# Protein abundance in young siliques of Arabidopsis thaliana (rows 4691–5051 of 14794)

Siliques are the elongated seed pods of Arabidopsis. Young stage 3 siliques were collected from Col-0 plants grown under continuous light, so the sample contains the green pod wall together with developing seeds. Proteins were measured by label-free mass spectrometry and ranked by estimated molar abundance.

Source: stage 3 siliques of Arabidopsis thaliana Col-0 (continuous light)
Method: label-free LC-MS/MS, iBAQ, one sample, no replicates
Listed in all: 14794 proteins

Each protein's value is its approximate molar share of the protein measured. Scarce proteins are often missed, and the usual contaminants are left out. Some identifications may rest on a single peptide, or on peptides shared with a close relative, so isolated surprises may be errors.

At4g15545, Uncharacterized protein At4g15545: 23 ppm
CUTA, Protein CutA, chloroplastic: 23 ppm
PEX5, Peroxisome biogenesis protein 5: 23 ppm
GAMMACAL2, Gamma carbonic anhydrase-like 2, mitochondrial: 23 ppm
AT2G18740: 23 ppm
NUP1, Nuclear pore complex protein NUP1: 23 ppm
At2g36885, Expressed protein: 23 ppm
RH22, DEAD-box ATP-dependent RNA helicase 22: 23 ppm
FSD3, Superoxide dismutase [Fe] 3, chloroplastic: 23 ppm
At1g58430, GDSL esterase/lipase At1g58430: 23 ppm
At5g19680, Protein phosphatase 1 regulatory inhibitor subunit PPP1R7 homolog: 23 ppm
At2g36325, GDSL esterase/lipase At2g36325: 23 ppm
AT1G79070: 23 ppm
UBL5, Ubiquitin-like protein 5: 23 ppm
PPD3, PsbP domain-containing protein 3, chloroplastic: 23 ppm
KCS3, 3-ketoacyl-CoA synthase 3: 22 ppm
At1g56000, FAD/NAD(P)-binding oxidoreductase family protein: 22 ppm
At2g44760, Dihydroorotate dehydrogenase (DUF3598): 22 ppm
At3g60440, Phosphoglycerate mutase family protein: 22 ppm
FOLB2, Dihydroneopterin aldolase 2: 22 ppm
At2g15270, PRKR-interacting protein 1: 22 ppm
At5g23035, Defensin-like protein 267: 22 ppm
ELP1, Elongator complex protein 1: 22 ppm
TIF4A-3, Eukaryotic initiation factor 4A-3: 22 ppm
SCPL48, Serine carboxypeptidase-like 48: 22 ppm
LSF1, Phosphoglucan phosphatase LSF1, chloroplastic: 22 ppm
At4g38690, (thale cress) hypothetical protein: 22 ppm
At3g13410, 2-C-methyl-D-erythritol 4-phosphate cytidylyltransferase: 22 ppm
LPP3, Putative lipid phosphate phosphatase 3, chloroplastic: 22 ppm
NSP2, Thiohydroximate-O-sulfate sulfur/sulfate-lyase (nitrile-forming) NSP2: 22 ppm
AT5G16280: 22 ppm
At5g34885, Inhibitor/lipid-transfer protein/seed storage 2S albumin superfamily protein (DUF784): 22 ppm
At5g15980, Small ribosomal subunit protein mS81 (rPPR8): 22 ppm
FLA3, Fasciclin-like arabinogalactan protein 3: 22 ppm
CALS12, Callose synthase 12: 22 ppm
ESP3, Pre-mRNA-splicing factor ATP-dependent RNA helicase DEAH1: 22 ppm
At2g16760, Calcium-dependent phosphotriesterase superfamily protein: 22 ppm
AIPP3, ASI1-immunoprecipitated protein 3: 22 ppm
AK2, Aspartokinase 2, chloroplastic: 22 ppm
LOG8, Cytokinin riboside 5'-monophosphate phosphoribohydrolase LOG8: 22 ppm
UGT74D1, UDP-glycosyltransferase 74D1: 22 ppm
At3g01323, ECA1-like gametogenesis related family protein: 22 ppm
RH12, DEAD-box ATP-dependent RNA helicase 12: 22 ppm
ALB4, ALBINO3-like protein 1, chloroplastic: 22 ppm
AT5G55210: 22 ppm
At5g63410, Protein kinase domain-containing protein: 22 ppm
At1g29530, At1g29530: 22 ppm
FTSH8, ATP-dependent zinc metalloprotease FTSH 8, chloroplastic: 22 ppm
At1g30910, MOSC domain-containing protein: 22 ppm
TRX5, Thioredoxin H5: 22 ppm
TIC32, Short-chain dehydrogenase TIC 32, chloroplastic: 22 ppm
CYP86A2, Cytochrome P450 86A2: 22 ppm
At1g06500, AT1G06500 protein: 22 ppm
PH1, Pleckstrin homology domain-containing protein 1: 22 ppm
MES10, Methylesterase 10: 22 ppm
At3g12370, Large ribosomal subunit protein uL10c: 22 ppm
At1g06350, Delta-9 desaturase-like 4 protein: 22 ppm
ECA2, Calcium-transporting ATPase 2, endoplasmic reticulum-type: 22 ppm
At3g57790, Pectin lyase-like superfamily protein: 22 ppm
NRPA2, DNA-directed RNA polymerase I subunit 2: 22 ppm
VPS2.2, Vacuolar protein sorting-associated protein 2 homolog 2: 22 ppm
BSK3, Serine/threonine-protein kinase BSK3: 22 ppm
RTNLB8, Reticulon-like protein B8: 22 ppm
VDE1, Violaxanthin de-epoxidase, chloroplastic: 22 ppm
AAAS, Aladin: 22 ppm
TET3, Tetraspanin-3: 22 ppm
At4g13261, Prolamin-like domain-containing protein: 22 ppm
At3g45310, Thiol protease aleurain-like: 22 ppm
At1g29030, Apoptosis inhibitory protein 5 (API5): 22 ppm
BCHC2, BEACH domain-containing protein C2: 22 ppm
At2g32170, Uncharacterized protein At2g32170: 22 ppm
At3g28760, 3-dehydroquinate synthase: 22 ppm
CYP59, Peptidyl-prolyl cis-trans isomerase CYP59: 22 ppm
ZOP1, Zinc finger protein ZOP1: 22 ppm
HIPL1, HIPL1 protein: 22 ppm
At5g48605, Defensin-like protein 220: 22 ppm
MSRB1, Peptide methionine sulfoxide reductase B1, chloroplastic: 22 ppm
HUA1, Zinc finger CCCH domain-containing protein 37: 22 ppm
At4g26370, Antitermination NusB domain-containing protein: 22 ppm
CXE4, Probable carboxylesterase 4, mitochondrial: 22 ppm
TON1B, Protein TONNEAU 1b: 22 ppm
LEA14, Probable desiccation-related protein LEA14: 22 ppm
MLO1, MLO-like protein 1: 22 ppm
NAA25, N-terminal acetyltransferase B complex auxiliary subunit NAA25: 22 ppm
At4g08940, At4g08940: 22 ppm
PABN3, Polyadenylate-binding protein 3: 22 ppm
VHA-E3, V-type proton ATPase subunit E3: 22 ppm
IPK, Isopentenyl phosphate kinase: 22 ppm
At3g10030, UMP kinase: 22 ppm
At5g02590, Tetratricopeptide repeat (TPR)-like superfamily protein: 22 ppm
At2g25950, PITH domain protein (DUF1000): 22 ppm
VCL1, Protein VACUOLELESS1: 22 ppm
WAVH2, Probable E3 ubiquitin-protein ligase WAVH2: 22 ppm
At3g58180, Deoxyhypusine hydroxylase: 22 ppm
DJA6, Chaperone protein dnaJ A6, chloroplastic: 22 ppm
At3g47000, Glycosyl hydrolase family protein: 22 ppm
RBM25, RNA-binding motif protein 25: 22 ppm
PHOT2, Phototropin-2: 22 ppm
FTSHI4, Probable inactive ATP-dependent zinc metalloprotease FTSHI 4, chloroplastic: 22 ppm
At5g15270, RNA-binding KH domain-containing protein: 22 ppm
JAR1, Jasmonoyl--L-amino acid synthetase JAR1: 22 ppm
PK, Pyridoxal kinase: 22 ppm
At5g14720, Uncharacterized protein At5g14720: 22 ppm
At5g49980, Transport inhibitor response 1-like protein: 22 ppm
At3g50370, Uncharacterized protein: 22 ppm
REP, Rab escort protein 1: 22 ppm
TAF9, Transcription initiation factor TFIID subunit 9: 22 ppm
At3g17900, AT3g17900/MEB5_12: 22 ppm
At1g48110, Uncharacterized protein At1g48110: 22 ppm
AGD12, ADP-ribosylation factor GTPase-activating protein AGD12: 22 ppm
ARAC1, Rac-like GTP-binding protein ARAC1: 22 ppm
ABCI20, ABC transporter I family member 20: 22 ppm
UGT74E2, UDP-glycosyltransferase 74E2: 22 ppm
KIN5D, Kinesin-like protein KIN-5D: 22 ppm
At1g06010, Basic leucine zipper/W2 domain protein: 22 ppm
At5g04710, aspartyl aminopeptidase: 22 ppm
At2g47370, Calcium-dependent phosphotriesterase superfamily protein: 22 ppm
AMY1, Alpha-amylase 1: 22 ppm
ABC1, Protein ABC transporter 1, mitochondrial: 22 ppm
At2g21440, Expressed protein: 22 ppm
AGL1, Agamous-like MADS-box protein AGL1: 22 ppm
AT5G58740: 22 ppm
ACA1, Calcium-transporting ATPase 1: 22 ppm
MSL10, Mechanosensitive ion channel protein 10: 22 ppm
NFYC2, Nuclear transcription factor Y subunit C-2: 22 ppm
AT1G34220: 22 ppm
At3g16200, DNA-directed RNA polymerase subunit beta: 22 ppm
TRS120, Trafficking protein particle complex II-specific subunit 120 homolog: 22 ppm
HAL3A, Phosphopantothenoylcysteine decarboxylase: 22 ppm
NUP85, Nuclear pore complex protein NUP85: 22 ppm
At4g25770, (thale cress) hypothetical protein: 22 ppm
At3g15710, signal peptidase I: 21 ppm
ALIS3, ALA-interacting subunit 3: 21 ppm
ARID4, AT-rich interactive domain-containing protein 4: 21 ppm
SIRB, Sirohydrochlorin ferrochelatase, chloroplastic: 21 ppm
RRC1, Protein RRC1: 21 ppm
VAC14, Protein VAC14 homolog: 21 ppm
At1g32730, Electron carrier/iron ion-binding protein: 21 ppm
CYP97B3, Cytochrome P450 97B3, chloroplastic: 21 ppm
LARP1C, La-related protein 1C: 21 ppm
At4g21105, Cytochrome-c oxidase/ electron carrier: 21 ppm
ARC6, Protein ACCUMULATION AND REPLICATION OF CHLOROPLASTS 6, chloroplastic: 21 ppm
At1g20370, F14O10.3 protein: 21 ppm
LCMT1, Leucine carboxyl methyltransferase 1 homolog: 21 ppm
At4g35905, Protein preY, mitochondrial: 21 ppm
AT1G42470: 21 ppm
MRL1, Pentatricopeptide repeat-containing protein MRL1, chloroplastic: 21 ppm
TYW1, S-adenosyl-L-methionine-dependent tRNA 4-demethylwyosine synthase: 21 ppm
At2g20870, Putative cell wall protein: 21 ppm
VPS35A, Vacuolar protein sorting-associated protein 35A: 21 ppm
LUT2, Lycopene epsilon cyclase, chloroplastic: 21 ppm
PUX3, Plant UBX domain-containing protein 3: 21 ppm
At1g26300, BSD domain-containing protein: 21 ppm
ICDH, Peroxisomal isocitrate dehydrogenase [NADP]: 21 ppm
OEP61, Outer envelope protein 61: 21 ppm
PSA3, Photosystem I assembly factor PSA3, chloroplastic: 21 ppm
FTIP3, FT-interacting protein 3: 21 ppm
At3g61180, RING-type E3 ubiquitin transferase: 21 ppm
CYP77A4, Cytochrome P450 77A4: 21 ppm
At3g27930, Beta-galactosidase: 21 ppm
RRP5, rRNA biogenesis protein RRP5: 21 ppm
At2g43720, FAM136A-like protein (DUF842): 21 ppm
At3g56290, GATA-type transcription activator N-terminal domain-containing protein: 21 ppm
AT5G64420: 21 ppm
At1g23280, Protein MAK16 homolog: 21 ppm
PER9, Peroxidase 9: 21 ppm
NRPD4, DNA-directed RNA polymerases IV and V subunit 4: 21 ppm
At4g36440, G-protein coupled receptor: 21 ppm
GSTU7, Glutathione S-transferase U7: 21 ppm
TTM3, Triphosphate tunnel metalloenzyme 3: 21 ppm
At3g04500, (thale cress) hypothetical protein: 21 ppm
At3g28460, Methyltransferase: 21 ppm
HIPP07, Heavy metal-associated isoprenylated plant protein 7: 21 ppm
HAM1, Histone acetyltransferase of the MYST family 1: 21 ppm
ILL2, IAA-amino acid hydrolase ILR1-like 2: 21 ppm
At3g30247, ECA1 gametogenesis family protein (DUF784): 21 ppm
GAUT10, Probable galacturonosyltransferase 10: 21 ppm
At5g55140, Large ribosomal subunit protein uL30m: 21 ppm
At3g19950, E3 ubiquitin-protein ligase RING1-like: 21 ppm
At5g64500, Probable sphingolipid transporter spinster homolog 2: 21 ppm
PFK1, ATP-dependent 6-phosphofructokinase 1: 21 ppm
PME35, Probable pectinesterase/pectinesterase inhibitor 35: 21 ppm
At5g57170, L-dopachrome isomerase: 21 ppm
At1g67320, Probable DNA primase large subunit: 21 ppm
At4g37190, Protein misato homolog 1: 21 ppm
SAE1A, SUMO-activating enzyme subunit 1A: 21 ppm
At1g43860, At1g43860: 21 ppm
DDB1B, DNA damage-binding protein 1b: 21 ppm
MNS3, Mannosyl-oligosaccharide 1,2-alpha-mannosidase MNS3: 21 ppm
At2g35900, Mal d 1-associated protein: 21 ppm
RPL35C, Large ribosomal subunit protein uL29x: 21 ppm
RABA1D, Ras-related protein RABA1d: 21 ppm
GRI, Protein GRIM REAPER: 21 ppm
At1g76440, (thale cress) hypothetical protein: 21 ppm
DHDPS1, 4-hydroxy-tetrahydrodipicolinate synthase 1, chloroplastic: 21 ppm
At4g09620, Uncharacterized protein At4g09620: 21 ppm
RABA1F, Ras-related protein RABA1f: 21 ppm
PFK7, ATP-dependent 6-phosphofructokinase 7: 21 ppm
KCS2, 3-ketoacyl-CoA synthase 2: 21 ppm
At5g59210, Myosin heavy chain-like protein: 21 ppm
At1g20430, Uncharacterized protein: 21 ppm
UGT80A2, Sterol 3-beta-glucosyltransferase UGT80A2: 21 ppm
RPL27AC, Large ribosomal subunit protein uL15x: 21 ppm
At1g60620, DNA-directed RNA polymerases I and III subunit RPAC1: 21 ppm
At5g53860, Uncharacterized protein At5g53860: 21 ppm
TTL4, TPR repeat-containing thioredoxin TTL4: 21 ppm
RBL, Protein RBL: 21 ppm
AT5G54940: 21 ppm
NAA20, N-terminal acetyltransferase B complex catalytic subunit NAA20: 21 ppm
PUX11, Plant UBX domain-containing protein 11: 21 ppm
TH2, Bifunctional TH2 protein, mitochondrial: 21 ppm
MitHPPK/DHPS, Folate synthesis bifunctional protein, mitochondrial: 21 ppm
At5g35680, Eukaryotic translation initiation factor 4C: 21 ppm
KIN13A, Kinesin-like protein KIN-13A: 21 ppm
TRM10: 21 ppm
PRMT12, Probable protein arginine N-methyltransferase 1.2: 21 ppm
CID12, Polyadenylate-binding protein-interacting protein 12: 21 ppm
At4g10330, (thale cress) hypothetical protein: 21 ppm
SURF1, Surfeit locus protein 1: 21 ppm
YLS8, Thioredoxin-like protein YLS8: 21 ppm
IDD5, Protein indeterminate-domain 5, chloroplastic: 21 ppm
At1g70500, endo-polygalacturonase: 21 ppm
At2g34310, Uncharacterized protein: 21 ppm
MDC12.19, Protein GET4: 21 ppm
CBL3, Calcineurin B-like protein 3: 21 ppm
At4g36945, PI-PLC X domain-containing protein At5g67130: 21 ppm
HSL1, Receptor-like protein kinase HSL1: 21 ppm
RNC1, Ribonuclease III domain-containing protein RNC1, chloroplastic: 21 ppm
LUP1, Lupeol synthase 1: 21 ppm
KIN14B, Kinesin-like protein KIN-14B: 21 ppm
At1g29380, Carbohydrate-binding X8 domain superfamily protein: 21 ppm
EXL2, Protein EXORDIUM-like 2: 21 ppm
THO6, THO complex subunit 6: 21 ppm
PAD2, Proteasome subunit alpha type-7-B: 21 ppm
FLAP1, FLUCTUATING-LIGHT-ACCLIMATION protein 1, chloroplastic: 21 ppm
At1g10850, Receptor-kinase isolog: 21 ppm
AHL5, AT-hook motif nuclear-localized protein 5: 21 ppm
PP2A3, Serine/threonine-protein phosphatase PP2A-3 catalytic subunit: 21 ppm
At5g44973, Defensin-like protein 285: 21 ppm
DCL, Protein DCL homolog, chloroplastic: 21 ppm
At2g38840, Putative guanylate binding protein: 21 ppm
BIG, Auxin transport protein BIG: 21 ppm
At4g37090, Uncharacterized protein: 21 ppm
POLD1, DNA polymerase delta catalytic subunit: 21 ppm
At3g18390, EMB1865: 21 ppm
At4g07390, Mannose-P-dolichol utilization defect 1 protein homolog 2: 21 ppm
At1g06070, BZIP domain-containing protein: 21 ppm
SBTI1.1, Subtilisin-like protease SBT1.1: 21 ppm
AFPH2, AFP homolog 2: 21 ppm
PDF1A, Peptide deformylase 1A, chloroplastic/mitochondrial: 21 ppm
C/VIF1, Cell wall / vacuolar inhibitor of fructosidase 1: 21 ppm
PAP18, Purple acid phosphatase 18: 21 ppm
AT1G14130: 21 ppm
PHYB, Phytochrome B: 20 ppm
At4g33625, At4g33625: 20 ppm
At4g18905, Transducin/WD40 repeat-like superfamily protein: 20 ppm
At1g14890, Plant invertase/pectin methylesterase inhibitor superfamily protein: 20 ppm
AT3G49800: 20 ppm
DGS1, Protein DGS1, mitochondrial: 20 ppm
At1g71690, Uncharacterized protein: 20 ppm
At5g45020, AT5g45020/K21C13_21: 20 ppm
ORP4B, Oxysterol-binding protein-related protein 4B: 20 ppm
At2g18900, Uncharacterized protein At2g18900: 20 ppm
At1g15480, Pentatricopeptide repeat-containing protein At1g15480, mitochondrial: 20 ppm
At3g12010, C18orf8: 20 ppm
BHLH3, Transcription factor bHLH3: 20 ppm
SRX, Sulfiredoxin, chloroplastic/mitochondrial: 20 ppm
ndhM, NAD(P)H-quinone oxidoreductase subunit M, chloroplastic: 20 ppm
AP5M, AP-5 complex subunit mu: 20 ppm
At5g30495, Fcf2 pre-rRNA processing protein: 20 ppm
MORF3, Multiple organellar RNA editing factor 3, mitochondrial: 20 ppm
At5g20200, Nucleoporin-like protein: 20 ppm
At1g60990, Putative transferase At1g60990, chloroplastic: 20 ppm
NRPD2, DNA-directed RNA polymerases IV and V subunit 2: 20 ppm
At1g14910, Putative clathrin assembly protein At1g14910: 20 ppm
SCI1, Style cell-cycle inhibitor 1: 20 ppm
SWI3A, SWI/SNF complex subunit SWI3A: 20 ppm
MSRB3, Peptide methionine sulfoxide reductase B3: 20 ppm
At5g10830, (thale cress) hypothetical protein: 20 ppm
ABCB27, ABC transporter B family member 27: 20 ppm
At3g07670, Rubisco methyltransferase family protein: 20 ppm
EIF4G, Eukaryotic translation initiation factor 4G: 20 ppm
At3g11560, Uncharacterized protein At3g11560: 20 ppm
SOQ1, Protein SUPPRESSOR OF QUENCHING 1, chloroplastic: 20 ppm
HY2, Phytochromobilin:ferredoxin oxidoreductase, chloroplastic: 20 ppm
NRPD3B, DNA-directed RNA polymerases IV and V subunit 3B: 20 ppm
EML1, Protein EMSY-LIKE 1: 20 ppm
At4g33500, Probable protein phosphatase 2C 62: 20 ppm
At3g52640/At3g52650, Nicastrin: 20 ppm
ICP55, Intermediate cleaving peptidase 55, mitochondrial: 20 ppm
PUX13, Plant UBX domain-containing protein 13: 20 ppm
At1g71780, WD repeat protein: 20 ppm
NUP43, Nuclear pore complex protein NUP43: 20 ppm
At2g43620, Endochitinase At2g43620: 20 ppm
At1g03280, TFIIE-alpha 1: 20 ppm
RABF2A, Ras-related protein RABF2a: 20 ppm
At1g15280, Uncharacterized protein At1g15280: 20 ppm
At1g53400, AT1G53400 protein: 20 ppm
MPK16, Mitogen-activated protein kinase 16: 20 ppm
At5g45160, Protein ROOT HAIR DEFECTIVE 3 homolog 2: 20 ppm
At3g29075, Glycine-rich protein: 20 ppm
VPS18, Vacuolar sorting protein 18: 20 ppm
At2g46150, Late embryogenesis abundant protein LEA-2 subgroup domain-containing protein: 20 ppm
AN, C-terminal binding protein AN: 20 ppm
KIN14A, Kinesin-like protein KIN-14A: 20 ppm
At1g15860, Defective in cullin neddylation protein: 20 ppm
NUDT16, Nudix hydrolase 16, mitochondrial: 20 ppm
At4g13710, Probable pectate lyase 15: 20 ppm
UBC35, Ubiquitin-conjugating enzyme E2 35: 20 ppm
SPPL3, Signal peptide peptidase-like 3: 20 ppm
At3g24530, AAA-type ATPase family protein / ankyrin repeat family protein: 20 ppm
At1g03710, Uncharacterized protein: 20 ppm
ARID6, AT-rich interactive domain-containing protein 6: 20 ppm
At2g28450, Zinc finger CCCH domain-containing protein 24: 20 ppm
NTL9, Protein NTM1-like 9: 20 ppm
At1g02370, Pentatricopeptide repeat-containing protein At1g02370, mitochondrial: 20 ppm
RPN3B, 26S proteasome non-ATPase regulatory subunit 3 homolog B: 20 ppm
LDL1, Lysine-specific histone demethylase 1 homolog 1: 20 ppm
NHL10, NDR1/HIN1-like protein 10: 20 ppm
At1g48100, Polygalacturonase At1g48100: 20 ppm
At3g50270, HXXXD-type acyl-transferase family protein: 20 ppm
KIN14E, Kinesin-like protein KIN-14E: 20 ppm
At4g25730, Putative rRNA methyltransferase: 20 ppm
At2g02160, Zinc finger CCCH domain-containing protein 17: 20 ppm
At4g10970, Ribosome maturation factor: 20 ppm
GRIP, Protein GRIP: 20 ppm
SCPL10, Serine carboxypeptidase-like 10: 20 ppm
KAKU4, Protein KAKU4: 20 ppm
CuAOalpha2, Amine oxidase [copper-containing] alpha 2, peroxisomal: 20 ppm
P4H3, Probable prolyl 4-hydroxylase 3: 20 ppm
At4g14276, Defensin-like protein 21: 20 ppm
ELP4, Elongator complex protein 4: 20 ppm
PRMT6, Probable protein arginine N-methyltransferase 6: 20 ppm
At2g10950, BSD domain-containing protein: 20 ppm
HVA22C, HVA22-like protein c: 20 ppm
NIFU5, NifU-like protein 5, mitochondrial: 20 ppm
RANBPM, Ran-binding protein M homolog: 20 ppm
NUG2, Nuclear/nucleolar GTPase 2: 20 ppm
CDKF-1, Cyclin-dependent kinase F-1: 20 ppm
At2g16710, Iron-sulfur assembly protein IscA-like 1, mitochondrial: 20 ppm
At1g17200, CASP-like protein 2A1: 20 ppm
AT1G67580: 20 ppm
At5g42470, BRISC and BRCA1-A complex member 2: 20 ppm
At4g20460, Probable UDP-arabinose 4-epimerase 3: 20 ppm
QSOX2, Sulfhydryl oxidase 2: 20 ppm
At5g14680, Adenine nucleotide alpha hydrolases-like superfamily protein: 20 ppm
DRB1, Double-stranded RNA-binding protein 1: 20 ppm
At1g63810, Nucleolar protein: 20 ppm
D2HGDH, D-2-hydroxyglutarate dehydrogenase, mitochondrial: 20 ppm
At5g54855, AT1g27100/T7N9_16: 20 ppm
At5g59730, Exocyst subunit Exo70 family protein: 20 ppm
At2g19790, AP-4 complex subunit sigma: 20 ppm
ABCG36, ABC transporter G family member 36: 20 ppm
UBC1, Ubiquitin-conjugating enzyme E2 1: 20 ppm
At3g46630, Uncharacterized protein: 20 ppm
DPMS1, Dolichol-phosphate mannosyltransferase subunit 1: 20 ppm
ASE1, Amidophosphoribosyltransferase 1, chloroplastic: 20 ppm
ABCC1, ABC transporter C family member 1: 20 ppm
At1g68680, At1g68680: 20 ppm
SWI3B, SWI/SNF complex subunit SWI3B: 20 ppm
MORF6, Multiple organellar RNA editing factor 6, mitochondrial: 20 ppm